## Effect of a synthetic rhamnolipid spray on leaf metabolites of Zymoseptoria tritici-inoculated wheat (Triticum aestivum cv. Alixan), day 5

Wheat plants were sprayed with the synthetic mono-rhamnolipid dodecanoyl rhamnopyranoside at 500 mg/L or with a mock solution, then inoculated with Zymoseptoria tritici two days later. Third leaves were compared five days after spraying, three days after inoculation. Rhamnolipids are surfactant glycolipids that can act directly against fungi and may also stimulate plant defences.

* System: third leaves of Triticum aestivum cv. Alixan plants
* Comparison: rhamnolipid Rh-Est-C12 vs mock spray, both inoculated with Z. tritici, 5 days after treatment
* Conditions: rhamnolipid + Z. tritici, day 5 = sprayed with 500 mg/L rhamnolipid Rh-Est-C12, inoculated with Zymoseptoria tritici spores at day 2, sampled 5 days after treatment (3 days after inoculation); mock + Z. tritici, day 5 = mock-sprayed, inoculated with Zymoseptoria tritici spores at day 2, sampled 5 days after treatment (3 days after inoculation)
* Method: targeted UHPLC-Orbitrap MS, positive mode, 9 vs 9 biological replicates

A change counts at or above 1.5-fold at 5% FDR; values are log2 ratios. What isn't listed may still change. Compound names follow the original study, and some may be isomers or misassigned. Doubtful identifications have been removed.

Of 34 compounds tested, 2 were higher and 19 lower in “rhamnolipid + Z. tritici, day 5” than in “mock + Z. tritici, day 5”.

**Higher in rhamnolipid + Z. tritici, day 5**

| name | log2 fold change | replicates agreeing |
| --- | --- | --- |
| Glutamine | +0.9 | 9/9 |
| Aspartic acid | +0.9 | 9/9 |

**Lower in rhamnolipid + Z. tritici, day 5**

| name | log2 fold change | replicates agreeing |
| --- | --- | --- |
| 10-OPDA | -3.6 | 9/9 |
| Lysine | -3.0 | 9/9 |
| Histidine | -2.6 | 7/8 |
| Asparagine | -2.5 | 9/9 |
| p-Coumaroylputrescine | -2.4 | 7/8 |
| Isoleucine | -2.3 | 9/9 |
| Arginine | -2.1 | 9/9 |
| Tryptophan | -2.0 | 9/9 |
| Feruloylputrescine | -2.0 | 9/9 |
| Tyrosine | -1.9 | 9/9 |
| N-Feruloylcadaverine | -1.8 | 7/7 |
| Phenylalanine | -1.7 | 9/9 |
| Sinapoylputrescine | -1.5 | 9/9 |
| N-Caffeoylputrescine | -1.4 | 9/9 |
| Feruloylagmatine | -1.0 | 9/9 |
| Caffeoylagmatine | -0.7 | 9/9 |
| Methionine | -0.6 | 8/9 |
| Proline | -0.6 | 9/9 |
| Methylpipecolic acid | -0.6 | 9/9 |

Most compounds that change are lower after rhamnolipid treatment, including 10-OPDA, several amino acids, and hydroxycinnamoyl putrescine, cadaverine and agmatine conjugates, while glutamine and aspartic acid are higher.